Title: Small molecules in serum of mice on a control liquid diet (LC-MS, positive ion mode)

Serum was taken from mice fed an ethanol-free control liquid diet with daily gavage of phosphate-buffered saline. These animals are the reference group in a modified NIAAA model of alcoholic liver injury. Metabolites were profiled by untargeted reverse-phase UPLC-QTOF mass spectrometry in positive ion mode and identified by library matching.

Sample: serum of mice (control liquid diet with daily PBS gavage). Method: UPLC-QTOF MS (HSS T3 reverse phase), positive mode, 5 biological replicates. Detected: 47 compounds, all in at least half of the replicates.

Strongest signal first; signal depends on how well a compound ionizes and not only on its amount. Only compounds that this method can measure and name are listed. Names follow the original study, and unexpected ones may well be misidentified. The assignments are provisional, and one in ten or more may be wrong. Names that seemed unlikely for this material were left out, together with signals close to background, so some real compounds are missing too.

Rank	Compound
1	LPC 18:2
2	PC 16:0_18:2
3	LPC 18:1
4	LPC 22:6
5	LPC 20:1
6	LPC 17:0
7	LPC O-18:1
8	LPC O-16:0
9	LPC 20:2
10	Arachidonic acid
11	FA 22:6
12	SPB 16:0;O2
13	LPC 14:0
14	LPE 18:0
15	LPC 22:4
16	LPC 18:3
17	SM 18:1;O2/16:0
18	LPE 18:2
19	LPC 22:5
20	LPE 16:0
21	CAR 2:0
22	CAR 14:1
23	CAR 16:1
24	CAR 18:0
25	CAR 14:0
26	LPC 20:5
27	Stearoyl ethanolamide
28	Sphinganine
29	CAR 4:0
30	Oleoyl ethanolamide
31	CAR 3:0
32	Creatine
33	Tryptophan
34	MG 18:1
35	MG 16:0
36	CAR 10:0
37	N-Acetyltryptophan
38	CAR 8:0
39	Indole-3-propionic acid
40	9-HODE
41	Kynurenic acid
42	Proline
43	Carnitine precursor gamma-butyrobetaine
44	Gluconic acid
45	5-Hydroxyindoleacetic acid
46	Leu-Leu
47	N-Acetyllysine

Lysophosphatidylcholines and PC 16:0_18:2 dominate the positive-mode signal. A series of acylcarnitines from acetylcarnitine (CAR 2:0) to long-chain species is detected, as expected in circulating blood. Names come from untargeted library matching, so individual identifications are tentative.